Telenomus remus pupal metabolites across 26, 14 and 2 °C exposures (positive mode)

Pupae of the egg parasitoid Telenomus remus, still inside their fall armyworm host eggs, were held for 4 h at 26 °C (the control), 14 °C or 2 °C. They were then dissected out and analysed as whole bodies by reverse-phase LC-MS in positive ion mode. The aim was to see how the wasp's metabolism responds to increasing cold, since poor cold tolerance limits storage in mass rearing.

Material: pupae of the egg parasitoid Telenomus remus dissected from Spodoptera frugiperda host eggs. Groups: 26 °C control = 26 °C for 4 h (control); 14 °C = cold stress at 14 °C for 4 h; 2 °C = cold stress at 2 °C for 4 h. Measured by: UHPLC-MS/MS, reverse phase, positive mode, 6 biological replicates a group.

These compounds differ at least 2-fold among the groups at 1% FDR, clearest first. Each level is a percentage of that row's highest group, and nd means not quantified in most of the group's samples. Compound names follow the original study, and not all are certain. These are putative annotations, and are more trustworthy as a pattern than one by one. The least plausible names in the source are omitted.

Ala-Leu — 26 °C control = 100, 14 °C = 100, 2 °C = 24
Ala-Ile — 26 °C control = 91, 14 °C = 100, 2 °C = 25
Val-Pro — 26 °C control = 77, 14 °C = 100, 2 °C = 34
N-Acetyldopamine — 26 °C control = 29, 14 °C = 33, 2 °C = 100
Ala-Gln — 26 °C control = 88, 14 °C = 100, 2 °C = 33

Four short dipeptides (Ala-Leu, Ala-Ile, Val-Pro and Ala-Gln) stay near their highest level at 14 °C but fall to roughly a quarter to a third of it at 2 °C. N-Acetyldopamine runs the other way and peaks at 2 °C. Most of the response therefore appears only at the harsher temperature.